**Positive-mode metabolites in the lower esophagus of sham-operated Wistar rats**

Lower esophagus from male Wistar rats that had a sham laparotomy and then received saline by gavage twice daily for 14 days was profiled by untargeted reverse-phase LC-MS in positive ion mode. These animals are the baseline for a surgical reflux esophagitis model.

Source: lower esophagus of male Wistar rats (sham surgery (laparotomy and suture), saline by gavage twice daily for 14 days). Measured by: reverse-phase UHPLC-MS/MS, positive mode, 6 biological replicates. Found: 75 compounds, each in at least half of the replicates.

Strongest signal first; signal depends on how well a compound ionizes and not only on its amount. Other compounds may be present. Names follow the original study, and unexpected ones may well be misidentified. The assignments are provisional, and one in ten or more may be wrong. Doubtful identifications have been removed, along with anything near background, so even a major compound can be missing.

• Creatine
• LPC 16:0
• LPC 18:0
• PC 16:0_18:2
• PC 18:0_20:4
• PC 18:0_18:2
• LPC 18:1
• LPC 18:2
• Glutathione
• Hypoxanthine
• CAR 2:0
• Isoleucine
• LPC 20:4
• Nicotinamide
• Carnitine
• LPE 18:1
• LPE 18:0
• CAR 18:1
• Pyroglutamic acid
• Glycerophosphocholine
• CAR 16:0
• LPE 20:4
• IMP
• Sphingosine
• CAR 18:0
• LPE 16:0
• Glutamic acid
• CAR 4:0
• LPC 17:0
• LPC 16:1
• Proline
• CAR 5:0
• Arachidonic acid
• Pantothenic acid
• Taurine
• Lysine
• LPC 22:6
• Methionine
• Histidine
• Valine
• CAR 14:0
• Phosphocholine
• Palmitoylethanolamide
• LPC 20:3
• Carnosine
• Cytosine
• LPC 14:0
• CAR 3:0
• MG 18:2
• Uracil
• 9-HODE
• Threonine
• CAR 12:0
• Guanosine
• Cytidine
• N-Acetylneuraminic acid
• 5'-Methylthioadenosine
• CAR 6:0
• Pro-Pro
• CMP
• LPC 22:5
• Sphinganine
• Ornithine
• Gly-Leu
• Riboflavin
• CAR 8:0
• Indolelactic acid
• Phenylacetylglycine
• CAR 10:0
• 4-Guanidinobutanoic acid
• Adenosine
• Ile-Phe
• Phe-Glu
• Phe-Gly
• Thymidine

Creatine heads the list. Together with carnosine and a series of acylcarnitines, it reflects the muscular layers of the esophageal wall. Phosphatidylcholines and lysophosphatidylcholines, glutathione, hypoxanthine and nicotinamide are also prominent.